Tunicamycin versus solvent control in roots of wild-type Arabidopsis thaliana seedlings: positive-ion lipids

Wild-type Col-0 seedlings were grown for 14 days on medium containing 100 ng/ml tunicamycin or DMSO alone. Tunicamycin inhibits N-linked glycosylation in the endoplasmic reticulum, causing chronic ER stress and activating the unfolded protein response. Root lipids were extracted and profiled by reverse-phase LC-MS in positive-ion mode.

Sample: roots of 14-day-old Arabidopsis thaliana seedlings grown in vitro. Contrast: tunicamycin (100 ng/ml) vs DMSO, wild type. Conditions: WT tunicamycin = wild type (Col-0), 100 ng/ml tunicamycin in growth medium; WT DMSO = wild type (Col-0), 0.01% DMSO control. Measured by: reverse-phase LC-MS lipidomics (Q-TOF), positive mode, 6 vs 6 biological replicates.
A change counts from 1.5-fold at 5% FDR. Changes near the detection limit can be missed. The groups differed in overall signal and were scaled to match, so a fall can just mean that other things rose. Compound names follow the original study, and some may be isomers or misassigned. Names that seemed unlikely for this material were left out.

Of 90 compounds tested, 11 were higher and 4 lower in “WT tunicamycin” than in “WT DMSO”.

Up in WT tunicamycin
PG 34:1	6×, 6/6 agree, q=2e-05
PG 34:2	3×, 6/6 agree, q=0.0003
PE 34:1	2.5×, 6/6 agree, q=3e-06
PE 36:2	2.4×, 6/6 agree, q=9e-06
PG 34:3	2.1×, 6/6 agree, q=0.003
LPE 18:2	2×, 6/6 agree, q=0.03
PE 36:3	1.9×, 6/6 agree, q=6e-05
PE 34:2	1.9×, 6/6 agree, q=8e-06
PE 36:4	1.8×, 6/6 agree, q=2e-05
PE 34:3	1.8×, 6/6 agree, q=4e-06
PE 36:5	1.6×, 6/6 agree, q=6e-05

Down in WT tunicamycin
TG 18:1_18:1_18:1	5.6×, 5/6 agree, q=0.02
TG 16:0_18:1_18:1	4.6×, 5/6 agree, q=0.03
TG 18:1_18:1_18:2	3.7×, 6/6 agree, q=0.03
TG 16:0_18:1_18:2	3×, 6/6 agree, q=0.04

Phosphatidylglycerols and phosphatidylethanolamines rise under tunicamycin, PG 34:1 most strongly. The decreases are all triacylglycerols carrying one to three oleate (18:1) chains, which may reflect a shift of acyl chains away from storage lipid toward membrane phospholipids.